**Serum metabolites of C57BL/6 mice from Envigo versus Jackson Laboratories**

Female C57BL/6 mice from two commercial vendors were kept on the same diet for a week and their serum was profiled by untargeted LC-MS/MS, without malaria infection. Envigo mice develop hyperparasitemia after Plasmodium yoelii infection, whereas Jackson Laboratories mice resist it. The study attributes this difference to the gut microbiota, in particular Bacteroides species.

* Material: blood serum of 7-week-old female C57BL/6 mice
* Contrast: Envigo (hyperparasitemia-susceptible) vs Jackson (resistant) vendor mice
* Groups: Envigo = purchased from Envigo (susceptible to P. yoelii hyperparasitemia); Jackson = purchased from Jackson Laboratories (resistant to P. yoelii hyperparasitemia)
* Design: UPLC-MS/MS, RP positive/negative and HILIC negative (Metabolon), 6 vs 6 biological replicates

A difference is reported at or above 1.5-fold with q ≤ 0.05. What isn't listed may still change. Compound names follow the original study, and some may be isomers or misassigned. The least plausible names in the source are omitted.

Of 625 compounds tested, 18 were higher and 21 lower in “Envigo” than in “Jackson”.

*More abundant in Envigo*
* p-Cresol glucuronide (tentative): 26×, 6/6 agree
* p-Cresol sulfate: 12×, 6/6 agree
* 4-Ethylphenyl sulfate: 6×, 6/6 agree
* Docosahexaenoylcholine: 2.7×, 6/6 agree
* Arachidonoylcholine: 2.6×, 6/6 agree
* Palmitoylcholine: 2.5×, 6/6 agree
* p-Coumaric acid sulfate: 2.4×, 6/6 agree
* 4-Hydroxycinnamic acid: 2.2×, 6/6 agree
* PE 18:1_18:2 (tentative): 1.9×, 6/6 agree
* Phosphocreatine: 1.9×, 6/6 agree
* 2-(4-Hydroxyphenyl)propionic acid: 1.8×, 6/6 agree
* Cystine: 1.7×, 6/6 agree
* beta-Sitosterol: 1.7×, 5/5 agree
* PE 16:0_20:4 (tentative): 1.7×, 6/6 agree
* PE 16:0_18:2: 1.7×, 6/6 agree
* PE 18:0_20:4: 1.7×, 6/6 agree
* 2-Hydroxy-3-methylbutyric acid: 1.6×, 6/6 agree
* 2-Hydroxy-3-methylpentanoic acid: 1.6×, 6/6 agree

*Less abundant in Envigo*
* 1,2,3-Benzenetriol sulfate: 19×, 4/4 agree
* alpha-Muricholic acid: 7.7×, 6/6 agree
* Xanthosine: 3.8×, 6/6 agree
* Inosine: 3.8×, 6/6 agree
* Chenodeoxycholic acid: 3.8×, 6/6 agree
* Thymidine: 3.2×, 6/6 agree
* 2-Oxoadipic acid: 3×, 6/6 agree
* Deoxyuridine: 2.8×, 6/6 agree
* Gentisic acid: 2.8×, 6/6 agree
* Genistein: 2.7×, 2/2 agree
* Nicotinic acid riboside: 2.6×, 6/6 agree
* 2-Hydroxyadipic acid: 2.4×, 6/6 agree
* 14-HDoHE or 17-HDoHE: 2.3×, 6/6 agree
* Oxindole-3-acetic acid: 2×, 6/6 agree
* 5-Hydroxyindoleacetic acid: 2×, 6/6 agree
* 12-HEPE: 1.9×, 5/6 agree
* Orotic acid: 1.6×, 6/6 agree
* Thymine: 1.6×, 6/6 agree
* Indolelactic acid: 1.6×, 6/6 agree
* Docosahexaenoic acid: 1.6×, 6/6 agree
* 2-Aminoadipic acid: 1.6×, 6/6 agree

p-Cresol glucuronide, p-cresol sulfate and 4-ethylphenyl sulfate, all products of gut bacterial metabolism of aromatic amino acids, are higher in Envigo mice, as are several acylcholines. 1,2,3-Benzenetriol sulfate, alpha-muricholic acid, chenodeoxycholic acid, inosine and xanthosine are lower. Vendor colonies differ in microbiota and often in C57BL/6 substrain, so the differences reflect source as a whole and not susceptibility specifically.